Title: Cecal metabolites across healthy, DSS-colitic and darutigenol-treated colitic mice (negative-ion LC-MS)

C57 mice received dextran sulfate sodium (DSS) in drinking water, which damages the colonic epithelium and causes a colitis resembling human ulcerative colitis. One colitic group was also given darutigenol, a natural plant compound with poor oral absorption that is thought to act through the gut microbiota. Untreated mice served as controls, and cecal contents from all three groups were profiled by untargeted LC-MS in negative ion mode.

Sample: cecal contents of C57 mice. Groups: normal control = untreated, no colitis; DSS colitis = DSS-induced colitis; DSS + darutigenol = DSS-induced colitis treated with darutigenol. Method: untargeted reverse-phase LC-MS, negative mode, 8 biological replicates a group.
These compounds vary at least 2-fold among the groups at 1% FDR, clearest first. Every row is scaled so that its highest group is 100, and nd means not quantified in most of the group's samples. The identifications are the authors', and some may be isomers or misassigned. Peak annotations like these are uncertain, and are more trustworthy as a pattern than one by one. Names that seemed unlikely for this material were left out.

Dihydroorotic acid: normal control = 7, DSS colitis = 100, DSS + darutigenol = 56; Dihydrogenistein: normal control = <1, DSS colitis = 23, DSS + darutigenol = 100; Orotic acid: normal control = 10, DSS colitis = 82, DSS + darutigenol = 100; Adenine: normal control = 100, DSS colitis = 32, DSS + darutigenol = 6; Indolelactic acid: normal control = 8, DSS colitis = 25, DSS + darutigenol = 100; Deoxycholic acid: normal control = 100, DSS colitis = 47, DSS + darutigenol = 22; Taurodeoxycholic acid: normal control = 100, DSS colitis = 34, DSS + darutigenol = 22; Carbamoylaspartic acid: normal control = 15, DSS colitis = 100, DSS + darutigenol = 78; Malic acid: normal control = 19, DSS colitis = 44, DSS + darutigenol = 100; Taurohyocholic acid: normal control = 100, DSS colitis = 39, DSS + darutigenol = 31; Asn-Val: normal control = 34, DSS colitis = 100, DSS + darutigenol = 93; Urobilin: normal control = 100, DSS colitis = 46, DSS + darutigenol = 26; 5-Hydroxyindoleacetic acid: normal control = 27, DSS colitis = 100, DSS + darutigenol = 52; 4-Hydroxycinnamic acid: normal control = 100, DSS colitis = 39, DSS + darutigenol = 47; Citric acid: normal control = 29, DSS colitis = 65, DSS + darutigenol = 100; Gln-Ile: normal control = 36, DSS colitis = 100, DSS + darutigenol = 86; Chenodeoxycholic acid: normal control = 100, DSS colitis = 60, DSS + darutigenol = 40; Leu-Asn: normal control = 34, DSS colitis = 81, DSS + darutigenol = 100; Val-Ile: normal control = 37, DSS colitis = 100, DSS + darutigenol = 86.

Three intermediates of de novo pyrimidine synthesis, carbamoylaspartate, dihydroorotate and orotate, are lowest in healthy mice and high in both colitic groups. Deoxycholic, taurodeoxycholic, taurohyocholic and chenodeoxycholic acids and urobilin peak in healthy controls. Dihydrogenistein, a bacterial product of dietary soy genistein, is highest with darutigenol, which may reflect intake or microbial metabolism as well as the drug.